Serum lipids in HBeAg-negative chronic hepatitis B compared with healthy adults

Serum from untreated people in the HBeAg-negative hepatitis phase of chronic hepatitis B virus infection was compared with serum from healthy controls using targeted positive-mode LC-MS lipid profiling. This phase follows loss of the viral e antigen but still has ongoing viral replication and raised alanine aminotransferase, a sign of liver inflammation. Lipids are reported by class and total acyl carbons and double bonds, relative to internal standards.

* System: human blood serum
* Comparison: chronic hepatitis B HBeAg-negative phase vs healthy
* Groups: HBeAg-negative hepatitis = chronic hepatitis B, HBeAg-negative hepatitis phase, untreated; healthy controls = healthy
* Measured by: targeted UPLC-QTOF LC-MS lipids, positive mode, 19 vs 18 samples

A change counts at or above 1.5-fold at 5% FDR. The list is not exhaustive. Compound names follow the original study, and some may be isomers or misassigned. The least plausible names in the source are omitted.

Of 93 compounds tested, none was higher and 6 lower in “HBeAg-negative hepatitis” than in “healthy controls”.

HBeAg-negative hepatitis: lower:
metabolite	factor	consistent_replicates
PC 34:4	1.8-fold	19/19
PC 36:5	1.7-fold	14/16
PC 34:3	1.6-fold	19/19
PC 32:1	1.6-fold	17/18
PC 32:2	1.6-fold	19/19
PC 36:6	1.5-fold	17/19

Every species found lower in the patients is a diacyl phosphatidylcholine. Most carry short or highly unsaturated acyl sums, such as 32:1, 32:2, 34:3, 34:4, 36:5 and 36:6. The species are given only as sum compositions, and serum lipids also reflect diet and other traits that may differ between the groups.